Title: TG 17:0_32:2

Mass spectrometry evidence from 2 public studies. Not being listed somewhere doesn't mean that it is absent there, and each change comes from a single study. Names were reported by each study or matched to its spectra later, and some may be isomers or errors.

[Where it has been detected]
- breast cancer cell lines (Homo sapiens); 1 study
- EO771 cells (Mus musculus); 1 study

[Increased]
- palmitoleic acid (5 µM, 2 days) vs DMSO, in mouse EO771 breast cancer cells: 13-fold (n=3)